# Metabolite changes in soybean tempe after 45 minutes of sonicating the beans at 20 °C

Soybeans (Glycine max) were sonicated for 45 minutes at 20 °C before the soaking step and then made into tempe by cooking, dehulling and fermentation with a Rhizopus starter. These samples were compared with tempe from unsonicated beans. Freeze-dried tempe was profiled for polar metabolites by gas chromatography-mass spectrometry after trimethylsilyl derivatization.

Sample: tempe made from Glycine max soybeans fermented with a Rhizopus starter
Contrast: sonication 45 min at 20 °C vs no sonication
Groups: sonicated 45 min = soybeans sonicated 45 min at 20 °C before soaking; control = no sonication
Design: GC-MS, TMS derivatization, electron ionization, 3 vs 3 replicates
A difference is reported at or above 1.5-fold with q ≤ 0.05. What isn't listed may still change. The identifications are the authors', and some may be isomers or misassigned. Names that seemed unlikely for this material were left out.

Of 96 compounds tested, 11 were higher and 13 lower in “sonicated 45 min” than in “control”.

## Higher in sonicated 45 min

| Name | Fold | Replicates agreeing |
| --- | --- | --- |
| Lactic acid | 5.9x | 3/3 |
| Phenyllactic acid | 4.9x | 3/3 |
| Aspartic acid | 2.9x | 3/3 |
| Malonic acid | 2.1x | 3/3 |
| Xanthine | 1.8x | 3/3 |
| Urocanic acid | 1.7x | 3/3 |
| 2-Hydroxybutyric acid | 1.6x | 3/3 |
| Urea | 1.6x | 3/3 |
| Citric acid or Isocitric acid | 1.6x | 3/3 |
| Xanthosine | 1.6x | 3/3 |
| 2-Aminobutyric acid | 1.6x | 3/3 |

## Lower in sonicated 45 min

| Name | Fold | Replicates agreeing |
| --- | --- | --- |
| Sucrose | 35x | 3/3 |
| GABA | 2.8x | 3/3 |
| Oxaloacetic acid or Pyruvic acid | 2.6x | 3/3 |
| Glucose | 2.5x | 3/3 |
| Ribulose 5-phosphate or Xylulose 5-phosphate | 2.2x | 3/3 |
| Glucuronic acid | 2.1x | 3/3 |
| Galactose | 1.9x | 3/3 |
| Fructose 6-phosphate | 1.8x | 3/3 |
| Phosphoethanolamine | 1.8x | 3/3 |
| Asparagine | 1.8x | 3/3 |
| 2-Oxoglutaric acid | 1.7x | 3/3 |
| Homogentisic acid | 1.6x | 3/3 |
| Threonic acid | 1.5x | 3/3 |

Sucrose is depleted by more than thirtyfold, with glucose, galactose and fructose 6-phosphate also lower, while lactic and phenyllactic acids rise several-fold.